== Fecal bile acids in constipation-predominant IBS versus healthy controls at baseline ==

Adults with constipation-predominant irritable bowel syndrome (IBS-C) and healthy controls gave stool samples at the start of a monthly longitudinal study. A targeted panel of five bile acids in fecal water was measured by reversed-phase liquid chromatography–mass spectrometry. Bile acids help digest fat and also act on colonic secretion and motility. Dihydroxy bile acids such as the primary chenodeoxycholic acid and the secondary deoxycholic acid stimulate colonic secretion and tend to speed transit. Gut bacteria convert the primary bile acids (cholic and chenodeoxycholic acid) to secondary forms.

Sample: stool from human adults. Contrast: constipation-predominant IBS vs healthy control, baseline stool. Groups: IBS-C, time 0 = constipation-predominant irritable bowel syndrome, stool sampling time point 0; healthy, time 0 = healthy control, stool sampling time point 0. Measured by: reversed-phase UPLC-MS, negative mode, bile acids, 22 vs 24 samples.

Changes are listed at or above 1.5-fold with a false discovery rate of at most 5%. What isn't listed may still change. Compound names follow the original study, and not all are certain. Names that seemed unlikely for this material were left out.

Of 5 compounds compared, none was higher and 2 lower in “IBS-C, time 0” than in “healthy, time 0”.

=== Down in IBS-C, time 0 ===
{"compound": "Cholic acid", "fold": "3.9×"}
{"compound": "Chenodeoxycholic acid", "fold": "2.8×"}

Cholic and chenodeoxycholic acid, the two primary bile acids in the panel, are both lower in IBS-C stool. This fits slower colonic transit, which gives bacteria more time to transform primary bile acids. Only five bile acids were measured, so this is a narrow view of bile acid metabolism.